Targeted metabolite levels in liver of mice with fatty liver disease-associated hepatocellular carcinoma

Mice carrying hepatocellular carcinoma that arose on a background of metabolic dysfunction-associated fatty liver disease (MAFLD) served as the control arm of a dietary study and received PBS. Their liver tissue was extracted with methanol, derivatized and measured against calibration standards on a targeted panel. The panel covers sugars, amino acids, organic acids, free fatty acids, bile acids and acylcarnitines.

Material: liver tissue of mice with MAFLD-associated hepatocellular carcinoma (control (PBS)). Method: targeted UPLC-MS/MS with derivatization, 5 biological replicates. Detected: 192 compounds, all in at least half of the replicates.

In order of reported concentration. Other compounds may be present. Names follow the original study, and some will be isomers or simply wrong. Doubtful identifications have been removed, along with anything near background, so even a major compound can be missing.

rank,compound
1,Glucose
2,Lactic acid
3,Alanine
4,Maltotriose
5,Hexose disaccharide
6,Linoleic acid
7,Glutamine
8,Glycine
9,Leucine
10,Acetic acid
11,Malic acid
12,Asparagine
13,Serine
14,Lysine
15,Xylose
16,Ornithine
17,Oleic acid
18,Aspartic acid
19,Pyroglutamic acid
20,Carnitine
21,Proline
22,Histidine
23,Ribose 5-phosphate
24,Threonine
25,Tyrosine
26,Valine
27,Isoleucine
28,Palmitoleic acid
29,Glutamic acid
30,Phenylalanine
31,Gluconolactone
32,Fructose
33,Fumaric acid
34,Methionine
35,beta-Alanine
36,AMP
37,3-Hydroxybutyric acid
38,Arachidonic acid
39,Ribulose
40,Docosahexaenoic acid
41,Tauromuricholic acid
42,Xylulose
43,Pyruvic acid
44,Fructose 6-phosphate
45,Tryptophan
46,Creatine
47,Glucose 6-phosphate
48,FA 22:5
49,Adrenic acid
50,2-Aminobutyric acid
51,N-Acetylmethionine
52,Taurocholic acid
53,2-Aminoadipic acid
54,N-Acetylglucosamine
55,Glutaconic acid
56,2-Hydroxybutyric acid
57,beta-Muricholic acid
58,2-Hydroxyglutaric acid
59,GABA
60,Hydroxypropionic acid
61,Homoserine
62,Myristic acid
63,Glyceraldehyde
64,S-Adenosylhomocysteine
65,Sarcosine
66,Propionic acid
67,Dimethylglycine
68,N-Acetylalanine
69,Myristoleic acid
70,2-Oxoglutaric acid
71,Galactonic acid
72,Arginine
73,4-Hydroxyproline
74,Dihomo-gamma-linolenic acid
75,CAR 3:0;DC
76,gamma-Glu-Ala
77,Citrulline
78,gamma-Linolenic acid
79,FA 17:1
80,Succinic acid
81,Citric acid
82,5-Aminolevulinic acid
83,N-Acetylneuraminic acid
84,Tauro-muricholic acid
85,N-Acetylglutamine
86,Aconitic acid
87,Taurochenodeoxycholic acid
88,EPA
89,alpha-Linolenic acid
90,N-Acetylserine
91,Ketoleucine
92,Acetylglycine
93,Indole-3-pyruvic acid
94,Methylmalonic acid
95,Hydroxyphenyllactic acid
96,Glyceric acid
97,Pentadecanoic acid
98,Glutaric acid
99,Gly-Leu
100,Docosapentaenoic acid
101,N-Acetylaspartic acid
102,1-Methylhistidine
103,3-Methyl-2-oxovaleric acid
104,Butyric acid
105,Caproic acid
106,Isobutyric acid
107,Nonanoic acid
108,Valeric acid
109,Tauroursodeoxycholic acid
110,Glutarylcarnitine
111,Erythronic acid
112,Kynurenine
113,alpha-Muricholic acid
114,CAR 2:0
115,Threonic acid
116,3-Methyl-2-oxobutanoic acid
117,Adipic acid
118,Taurodeoxycholic acid
119,Methylmalonylcarnitine
120,5-Hydroxylysine
121,2-Hydroxy-3-methylbutyric acid
122,Gly-Pro
123,10Z-Nonadecenoic acid
124,S-Methylcysteine
125,omega-Muricholic acid
126,Methylsuccinic acid
127,Azelaic acid
128,Phenylacetic acid
129,Homovanillic acid
130,Anserine
131,Heptanoic acid
132,N-Acetyltyrosine
133,Cholic acid
134,4-Hydroxyhippuric acid
135,Taurohyodeoxycholic acid
136,Capric acid
137,2-Methylbutyrylcarnitine
138,CAR 3:0
139,Chenodeoxycholic acid
140,Isocaproic acid
141,FA 13:0
142,Ursodeoxycholic acid
143,Homocitrulline
144,Itaconic acid
145,Suberic acid
146,Citramalic acid
147,FA 15:1
148,Isocitric acid
149,3-Hydroxyisovalerylcarnitine
150,Benzoic acid
151,Phenylpyruvic acid
152,Citraconic acid
153,Glycocholic acid
154,4-Hydroxyphenylacetic acid
155,5Z-Dodecenoic acid
156,"7,12-Diketolithocholic acid"
157,Protocatechuic acid
158,Dihydrocaffeic acid
159,Malonic acid
160,Pimelic acid
161,Hippuric acid
162,2-Methylvaleric acid
163,CAR 18:1
164,2-Oxoadipic acid
165,Glucaric acid
166,Phenyllactic acid
167,Imidazolepropionic acid
168,Indolelactic acid
169,Undecanoic acid
170,CAR 16:0
171,Hyodeoxycholic acid
172,Picolinic acid
173,5-Hydroxytryptophan
174,CAR 5:0
175,Glycochenodeoxycholic acid
176,Sebacic acid
177,Taurolithocholic acid
178,Coumaric acid
179,CAR 18:0
180,3-Hydroxyphenylacetic acid
181,12-Ketolithocholic acid
182,2-Hydroxyphenylacetic acid
183,Norcholic acid
184,7-Dehydrocholic acid
185,CAR 4:0
186,Indole-3-propionic acid
187,CAR 14:0
188,Isodeoxycholic acid
189,Glycoursodeoxycholic acid
190,Ursocholic acid
191,CAR 12:0
192,CAR 6:0

Glucose and lactate lead the list, followed by alanine, glutamine, glycine and other free amino acids, as expected for liver. Maltotriose and a hexose disaccharide rank high, most likely as fragments of hepatic glycogen. Taurine-conjugated muricholic and cholic acids are the most prominent bile acids, typical of mouse liver.